Polar metabolites of human whole blood, positive-ion HILIC LC-MS

Whole venous blood, drawn four times within a day from one healthy adult, was quenched in cold methanol immediately after heparinized collection. It was profiled by hydrophilic-interaction chromatography and Orbitrap mass spectrometry in positive-ion mode. The sample combines red-cell contents with the solutes of plasma.

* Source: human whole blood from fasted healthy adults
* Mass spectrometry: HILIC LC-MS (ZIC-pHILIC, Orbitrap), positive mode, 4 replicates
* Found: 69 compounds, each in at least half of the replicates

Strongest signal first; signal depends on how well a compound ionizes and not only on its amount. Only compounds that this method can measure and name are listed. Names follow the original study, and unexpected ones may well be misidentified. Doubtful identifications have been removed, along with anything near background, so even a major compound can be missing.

Name,Seen in
Glutathione disulfide,4/4
Carnitine,4/4
ATP,4/4
CAR 2:0,4/4
Betaine,4/4
Phenylalanine,4/4
Creatinine,4/4
Hypaphorine,4/4
Tryptophan,4/4
ADP,4/4
Ergothioneine,4/4
Stachydrine,4/4
Glutamine,4/4
CAR 3:0,4/4
Trimethyllysine,4/4
Nicotinamide,4/4
Citrulline,4/4
Histidine,4/4
Glycerophosphocholine,4/4
NAD+,4/4
CAR 10:0,4/4
3-Carboxypropyl trimethylammonium,4/4
AMP,4/4
Caffeine,4/4
N-Acetylglucosamine,4/4
Methylhistidine,3/4
Threonine,4/4
Ophthalmic acid,4/4
CAR 4:0,4/4
Methionine,4/4
Glucosamine,4/4
CAR 5:0,4/4
CAR 8:0,4/4
Methyllysine,4/4
Adenine,4/4
CDP-choline,4/4
Pantothenic acid,4/4
1-Methyladenosine,4/4
CAR 12:0,4/4
NADP+,4/4
GDP-glucose,4/4
Hippuric acid,4/4
S-Methylergothioneine,4/4
Dimethyllysine,4/4
Kynurenine,4/4
CAR 6:0,4/4
Phosphocreatine,4/4
Cytidine,4/4
Arginine,4/4
2-Aminoadipic acid,4/4
IMP,4/4
Dimethylguanosine,4/4
N-Acetylarginine,4/4
S-Adenosylhomocysteine,4/4
NADH,4/4
Adenosine,4/4
CAR 14:0,4/4
N2-Acetyllysine,4/4
N6-Acetyllysine,4/4
N-Acetylglutamic acid,4/4
N-Acetylleucine or N-Acetylisoleucine,4/4
N-Acetylornithine,4/4
Glutamic acid methyl ester,4/4
1-Methylguanosine,4/4
Hercynine,4/4
S-Adenosylmethionine,4/4
Argininosuccinic acid,4/4
Phenylalanine betaine,4/4
NADPH,2/4

Red-cell metabolites such as glutathione disulfide, ATP, ADP and ergothioneine rank near the top, alongside carnitine, acetylcarnitine, betaine and creatinine. Some of the glutathione disulfide may come from oxidation during processing.